Renal medulla versus renal cortex in wild-type mice: targeted polar metabolite comparison

Kidney medulla and cortex were dissected from the same adult male wild-type C57BL/6 mice, littermate controls in a study of inducible Cox-2 deletion. The cortex holds glomeruli and proximal tubules with largely oxidative metabolism, while the medulla is relatively hypoxic, hypertonic and concentrates urine. A targeted panel of amino acids, methylarginines, nucleotides and organic acids was measured by multiple reaction monitoring.

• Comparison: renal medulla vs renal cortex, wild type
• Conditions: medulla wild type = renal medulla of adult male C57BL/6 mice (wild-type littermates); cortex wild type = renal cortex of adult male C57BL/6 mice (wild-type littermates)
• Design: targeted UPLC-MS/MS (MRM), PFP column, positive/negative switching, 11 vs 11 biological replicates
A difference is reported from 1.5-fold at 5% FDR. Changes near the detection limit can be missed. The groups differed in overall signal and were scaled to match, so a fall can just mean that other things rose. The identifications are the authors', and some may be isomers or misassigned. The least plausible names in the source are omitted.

Of 57 compounds tested, 13 were higher and 3 lower in “medulla wild type” than in “cortex wild type”.

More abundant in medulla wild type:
• Glutathione disulfide	7.3-fold
• CDP-choline	7.2-fold
• S-Adenosylmethionine	5.5-fold
• UMP	5.3-fold
• GMP	3.8-fold
• Adenosine	3.4-fold
• AMP	3.1-fold
• Guanosine	2.7-fold
• Cytidine	2.5-fold
• Creatinine	2.1-fold
• Betaine	1.8-fold
• FAD	1.8-fold
• Adenine	1.6-fold

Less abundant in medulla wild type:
• Methionine sulfoxide	4-fold
• Asparagine	1.9-fold
• N-Monomethylarginine	1.7-fold

Betaine is higher in the medulla, as expected for an organic osmolyte that protects cells in the hypertonic inner kidney, and creatinine is also higher there. Several nucleotides and nucleosides (UMP, GMP, AMP, adenosine, guanosine, cytidine) and CDP-choline rise in medulla, while methionine sulfoxide and asparagine are lower. Glutathione disulfide can form partly during extraction, so its difference should be read with caution.